Glu-Met

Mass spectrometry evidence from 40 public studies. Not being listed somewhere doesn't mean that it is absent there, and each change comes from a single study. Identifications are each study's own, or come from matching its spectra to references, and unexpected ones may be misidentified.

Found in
- feces (Mus musculus): 7 studies
- colon contents (Mus musculus): 3 studies
- cecal contents (Mus musculus): 2 studies
- intestinal contents (Acrossocheilus fasciatus): 1 study
- salivary gland (Aedes aegypti): 1 study
- larva (Anisakis simplex): 1 study
- hemolymph (Apis mellifera): 1 study
- fruiting body (Auricularia heimuer): 1 study
- cultured cells (Bacillus siamensis): 1 study
- jejunum (Bos grunniens): 1 study
- jejunum (Bos grunniens with Escherichia coli): 1 study
- jejunum (Bos grunniens with Escherichia coli with Pediococcus pentosaceus): 1 study
- rumen fluid (Bos taurus): 1 study
- whole organism (Caenorhabditis elegans): 1 study
- rumen fluid (Capra hircus): 1 study
- hindgut (Cyprinus carpio): 1 study
- hindgut (Cyprinus carpio with Aeromonas hydrophila): 1 study
- intestinal contents (Cyprinus carpio): 1 study
- cecal contents (Gallus gallus): 1 study
- leaf (Glycine max): 1 study
- root (Glycine max): 1 study
- seed (Glycine max): 1 study
- cultured cells (Hannaella zeae): 1 study
- HCT116 cells (Homo sapiens): 1 study
- Hep3B cells (Homo sapiens): 1 study
- intestinal contents (Micropterus salmoides): 1 study
- blood serum (Mus musculus): 1 study
- hepatocellular carcinoma (Mus musculus): 1 study
- intestinal contents (Mus musculus): 1 study
- colonic contents (Mus musculus): 1 study
- gut contents (Mus musculus): 1 study
- liver (Silurus meridionalis): 1 study
- intestinal contents (Siniperca chuatsi): 1 study
- jejunum (Sus scrofa): 1 study

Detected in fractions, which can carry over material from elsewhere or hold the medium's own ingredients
- cultured cells, culture medium (Enterococcus faecium): 1 study
- leaf, nanovesicles (Eruca vesicaria subsp. sativa): 1 study

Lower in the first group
- whole larvae of the parasitic nematode Anisakis simplex; L4 larvae (from dolphin) vs L3 larvae (from hake): 8.4× (n=4)